== Fecal metabolites of mice after total lung irradiation versus unirradiated controls (negative ion mode) ==

Mice received total lung irradiation and were then gavaged with sterile saline daily for 14 days. Unirradiated controls received the same saline gavage. Feces were collected about three weeks after irradiation and profiled by untargeted reverse-phase LC-MS in negative ion mode. Only the chest was irradiated, so any fecal change reflects indirect effects on the gut and its microbiota.

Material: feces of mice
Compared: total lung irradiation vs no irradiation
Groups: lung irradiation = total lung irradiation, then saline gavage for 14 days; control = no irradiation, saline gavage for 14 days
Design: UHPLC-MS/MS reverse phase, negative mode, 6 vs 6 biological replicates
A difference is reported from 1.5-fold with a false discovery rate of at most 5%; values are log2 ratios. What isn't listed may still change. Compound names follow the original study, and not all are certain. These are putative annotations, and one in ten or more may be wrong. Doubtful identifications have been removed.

Of 115 compounds compared, 2 were higher and 2 lower in “lung irradiation” than in “control”.

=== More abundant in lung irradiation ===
{"molecule": "2-Hydroxycaproic acid", "log2_ratio": "+1.8", "replicates_agreeing": "6/6"}
{"molecule": "N-Acetylaspartic acid", "log2_ratio": "+1.1", "replicates_agreeing": "6/6"}

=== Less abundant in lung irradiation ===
{"compound": "Adrenic acid", "log2_ratio": -1.4, "replicates_agreeing": "6/6"}
{"compound": "LPE 16:0", "log2_ratio": -1.3, "replicates_agreeing": "6/6"}

Adrenic acid, a 22-carbon omega-6 fatty acid made by elongating arachidonic acid, and the lysophospholipid LPE 16:0 are lower after lung irradiation. 2-Hydroxycaproic acid and N-acetylaspartic acid are higher. The metabolites come from a mix of host, diet and gut bacteria, so their source cannot be assigned from these data.